== Glycine (entries 1 to 239 of 479) ==

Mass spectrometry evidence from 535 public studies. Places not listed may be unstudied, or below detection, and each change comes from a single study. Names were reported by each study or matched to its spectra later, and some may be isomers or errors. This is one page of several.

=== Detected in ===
• blood plasma (Homo sapiens); 37 studies
• blood serum (Homo sapiens); 28 studies
• feces (Homo sapiens); 28 studies
• blood serum (Mus musculus); 24 studies
• feces (Mus musculus); 22 studies
• liver (Mus musculus); 20 studies
• urine (Homo sapiens); 8 studies
• heart (Mus musculus); 7 studies
• blood plasma (Mus musculus); 7 studies
• cecal contents (Mus musculus); 7 studies
• colon contents (Mus musculus); 5 studies
• blood serum (Rattus norvegicus); 5 studies
• milk (Bos taurus); 4 studies
• head (Drosophila melanogaster); 4 studies
• cultured cells (Escherichia coli); 4 studies
• cecal contents (Gallus gallus); 4 studies
• gastrocnemius muscle (Mus musculus); 4 studies
• brain (Mus musculus); 4 studies
• blood serum (Sus scrofa); 4 studies
• leaf (Arabidopsis thaliana); 3 studies
• root (Arabidopsis thaliana); 3 studies
• larva (Danio rerio); 3 studies
• saliva (Homo sapiens); 3 studies
• MDA-MB-231 cells (Homo sapiens); 3 studies
• colon (Mus musculus); 3 studies
• kidney (Mus musculus); 3 studies
• cecal contents (Rattus norvegicus); 3 studies
• liver (Rattus norvegicus); 3 studies
• cultured cells (Saccharomyces cerevisiae); 3 studies
• cultured cells (Staphylococcus aureus); 3 studies
• shoot (Arabidopsis thaliana); 2 studies
• rumen fluid (Bos taurus); 2 studies
• blood plasma (Bos taurus); 2 studies
• cultured cells (Candida glabrata); 2 studies
• blood serum (Gallus gallus); 2 studies
• HEK293 cells (Homo sapiens); 2 studies
• follicular fluid (Homo sapiens); 2 studies
• nasal lavage fluid (Homo sapiens); 2 studies
• U2OS cells (Homo sapiens); 2 studies
• A549 cells (Homo sapiens); 2 studies
• Jurkat cells (Homo sapiens); 2 studies
• breast milk (Homo sapiens); 2 studies
• THP-1 cells (Homo sapiens); 2 studies
• HepG2 cells (Homo sapiens); 2 studies
• intestinal contents (Larimichthys crocea); 2 studies
• promastigotes (Leishmania donovani); 2 studies
• bone marrow-derived dendritic cells (Mus musculus); 2 studies
• hepatocellular carcinoma (Mus musculus); 2 studies
• hippocampus (Mus musculus); 2 studies
• cerebral cortex (Mus musculus); 2 studies
• urine (Mus musculus); 2 studies
• immortalized bone marrow-derived macrophages (Mus musculus); 2 studies
• quadriceps muscle (Mus musculus); 2 studies
• embryonic fibroblasts (Mus musculus); 2 studies
• leaf (Nicotiana tabacum); 2 studies
• seed (Oryza sativa); 2 studies
• grain (Oryza sativa); 2 studies
• longissimus dorsi muscle (Ovis aries); 2 studies
• feces (Rattus norvegicus); 2 studies
• kidney (Rattus norvegicus); 2 studies
• cultured cells (Streptococcus pneumoniae); 2 studies
• heart (Sus scrofa); 2 studies
• bloodstream form (Trypanosoma brucei); 2 studies
• cultured cells (Acinetobacter baumannii); 1 study
• salivary gland (Aedes aegypti); 1 study
• cultured cells (Alexandrium pacificum); 1 study
• cultured cells (Alexandrium sp.); 1 study
• leaf (Amaranthus caudatus); 1 study
• seed (Amaranthus caudatus); 1 study
• leaf (Amaranthus cruentus); 1 study
• seed (Amaranthus cruentus); 1 study
• leaf (Amaranthus hypochondriacus); 1 study
• seed (Amaranthus hypochondriacus); 1 study
• skin (Anas platyrhynchos); 1 study
• whole body (Anopheles coluzzii with Plasmodium falciparum); 1 study
• embryo (Anopheles gambiae); 1 study
• abdomen (Apis mellifera); 1 study
• hindgut (Apis mellifera); 1 study
• leaf (Arabidopsis lyrata); 1 study
• seedling (Arabidopsis thaliana); 1 study
• aerial parts (Arabidopsis thaliana); 1 study
• seed (Arabidopsis thaliana); 1 study
• root (Arachis hypogaea); 1 study
• shoot (Arachis hypogaea); 1 study
• mycelium (Aspergillus fumigatus); 1 study
• conidia (Aspergillus nidulans); 1 study
• leaf (Avena sativa); 1 study
• grain (Avena sativa); 1 study
• coelomic fluid (Azumapecten farreri); 1 study
• taproot (Beta vulgaris); 1 study
• midgut (Bombyx mori); 1 study
• whole larva (Bombyx mori); 1 study
• jejunum (Bos grunniens); 1 study
• jejunum (Bos grunniens with Escherichia coli); 1 study
• jejunum (Bos grunniens with Escherichia coli with Pediococcus pentosaceus); 1 study
• sperm (Bos javanicus); 1 study
• liver (Bos taurus); 1 study
• jejunal contents (Bos taurus); 1 study
• kefir (Bos taurus); 1 study
• mammary epithelial cells (Bos taurus); 1 study
• blood serum (Bos taurus); 1 study
• urine (Bos taurus); 1 study
• mammary gland (Bos taurus); 1 study
• guard cells (Brassica napus); 1 study
• shoot (Brassica napus); 1 study
• whole organism (Caenorhabditis elegans); 1 study
• cultured cells (Candida albicans); 1 study
• biofilm (Candida albicans); 1 study
• biofilm (Candida albicans with Staphylococcus aureus); 1 study
• blood plasma (Canis lupus familiaris); 1 study
• blood plasma (Capra hircus); 1 study
• skin (Capra hircus); 1 study
• rumen fluid (Capra hircus); 1 study
• testis (Capra hircus); 1 study
• seed (Chenopodium quinoa); 1 study
• cultured cells (Chlamydomonas reinhardtii); 1 study
• cultured cells (Chlorella sp.); 1 study
• sperm (Crassostrea gigas); 1 study
• oocytes (Crassostrea gigas); 1 study
• needle (Cryptomeria fortunei); 1 study
• leaf (Cucumis sativus); 1 study
• hindgut (Cyprinus carpio); 1 study
• hindgut (Cyprinus carpio with Aeromonas hydrophila); 1 study
• intestinal contents (Cyprinus carpio); 1 study
• larva (Danio rerio with Streptococcus pneumoniae); 1 study
• mycelium (Diaporthe nobilis with Bacillus velezensis); 1 study
• cultured cells (Ditylum sp.); 1 study
• whole body (Drosophila melanogaster); 1 study
• hemolymph (Drosophila melanogaster); 1 study
• muscle (Drosophila melanogaster); 1 study
• cultured cells (Dunaliella sp.); 1 study
• cultured cells (Edwardsiella tarda); 1 study
• whole organism (Eisenia fetida); 1 study
• liver (Eleutheronema tetradactylum); 1 study
• intestine (Eleutheronema tetradactylum); 1 study
• blood plasma (Equus caballus); 1 study
• hepatopancreas (Eriocheir sinensis); 1 study
• feces (Felis catus); 1 study
• lung (Gallus gallus); 1 study
• lung (Gallus gallus with Avian orthoavulavirus 1); 1 study
• feces (Gallus gallus); 1 study
• liver (Gallus gallus); 1 study
• fruit peel (Garcinia mangostana); 1 study
• fruit flesh (Garcinia mangostana); 1 study
• hypocotyl (Glycine max with Rhizoctonia solani); 1 study
• fermented soybean (Glycine max); 1 study
• tempeh (Glycine max with Rhizopus sp.); 1 study
• leaf (Glycine soja); 1 study
• root (Glycine soja); 1 study
• cultured cells (Hannaella zeae); 1 study
• erythroblasts (Homo sapiens); 1 study
• nasal cavity (Homo sapiens); 1 study
• liver (Homo sapiens); 1 study
• iPSC-derived cardiomyocytes (Homo sapiens); 1 study
• HAP1 cells (Homo sapiens); 1 study
• granulosa cells (Homo sapiens); 1 study
• KGN cells (Homo sapiens); 1 study
• iPSC-derived neural cells (Homo sapiens); 1 study
• vagina (Homo sapiens); 1 study
• Huh7 cells (Homo sapiens); 1 study
• H1792 cells (Homo sapiens); 1 study
• colostrum (Homo sapiens); 1 study
• dried blood spot (Homo sapiens); 1 study
• diabetic foot ulcer (Homo sapiens with Staphylococcus aureus); 1 study
• colon (Homo sapiens); 1 study
• THLE-2 cells (Homo sapiens); 1 study
• left atrial appendage (Homo sapiens); 1 study
• monocytes (Homo sapiens); 1 study
• synovial fluid (Homo sapiens); 1 study
• nasal mucosa (Homo sapiens); 1 study
• adipose tissue (Homo sapiens); 1 study
• skin fibroblasts (Homo sapiens); 1 study
• tear fluid (Homo sapiens); 1 study
• A549 cells (Homo sapiens with Alphainfluenzavirus influenzae); 1 study
• AGS cells (Homo sapiens); 1 study
• pluripotent stem cells (Homo sapiens); 1 study
• definitive endoderm (Homo sapiens); 1 study
• kidney (Homo sapiens); 1 study
• biliary organoids (Homo sapiens); 1 study
• Hep3B cells (Homo sapiens); 1 study
• SH-SY5Y cells (Homo sapiens); 1 study
• A2780/DDP cells (Homo sapiens); 1 study
• breast (Homo sapiens); 1 study
• bronchial epithelial lining fluid (Homo sapiens); 1 study
• sputum (Homo sapiens); 1 study
• Ramos cells (Homo sapiens); 1 study
• B cells (Homo sapiens); 1 study
• B cells (Homo sapiens with Human gammaherpesvirus 4); 1 study
• PC-3M cells (Homo sapiens); 1 study
• ciPTEC cells (Homo sapiens); 1 study
• Calu-3 cells (Homo sapiens); 1 study
• skin (Homo sapiens); 1 study
• HEK293T cells (Homo sapiens); 1 study
• patient-derived xenograft tumor (Homo sapiens with Mus musculus); 1 study
• breast tumor (Homo sapiens); 1 study
• meconium (Homo sapiens); 1 study
• leukocytes (Homo sapiens); 1 study
• HepaRG cells (Homo sapiens); 1 study
• blood plasma (Homo sapiens with Trypanosoma brucei); 1 study
• U-87 MG cells (Homo sapiens); 1 study
• U-373MG cells (Homo sapiens); 1 study
• uterine fluid (Homo sapiens); 1 study
• SCC13 cells (Homo sapiens); 1 study
• semen (Homo sapiens); 1 study
• MCF-7 cells (Homo sapiens); 1 study
• HSC-3 cells (Homo sapiens); 1 study
• ciPTEC-14.4 cells (Homo sapiens); 1 study
• skeletal muscle (Homo sapiens); 1 study
• glioblastoma xenograft (Homo sapiens with Mus musculus); 1 study
• umbilical vein endothelial cells (Homo sapiens); 1 study
• nasal mucus (Homo sapiens); 1 study
• neuroepithelial stem cells (Homo sapiens); 1 study
• MOLT-16 cells (Homo sapiens); 1 study
• ascending aorta (Homo sapiens); 1 study
• colorectum (Homo sapiens); 1 study
• OVCAR-8 cells (Homo sapiens); 1 study
• 786-O cells (Homo sapiens); 1 study
• pancreas (Homo sapiens); 1 study
• Panc 10.05 cells (Homo sapiens); 1 study
• leaf (Hordeum vulgare); 1 study
• grain (Hordeum vulgare); 1 study
• fruit pulp (Hylocereus monacanthus x Hylocereus undatus); 1 study
• ISE6 cells (Ixodes scapularis); 1 study
• ISE6 cells (Ixodes scapularis with Anaplasma phagocytophilum); 1 study
• ISE6 cells (Ixodes scapularis with Borrelia burgdorferi); 1 study
• ISE6 cells (Ixodes scapularis with Rickettsia buchneri); 1 study
• cultured cells (Klebsiella pneumoniae); 1 study
• cultured cells (Lactiplantibacillus plantarum); 1 study
• promastigotes (Leishmania lainsoni); 1 study
• axenic amastigotes (Leishmania lainsoni); 1 study
• whole plant (Lemna aequinoctialis); 1 study
• shoot (Lotus burttii); 1 study
• shoot (Lotus corniculatus); 1 study
• shoot (Lotus japonicus); 1 study
• shoot (Lotus tenuis); 1 study
• shoot (Lotus uliginosus); 1 study
• anterior insular cortex (Macaca fascicularis); 1 study
• parietal cortex (Macaca fascicularis); 1 study
• primary visual cortex (Macaca fascicularis); 1 study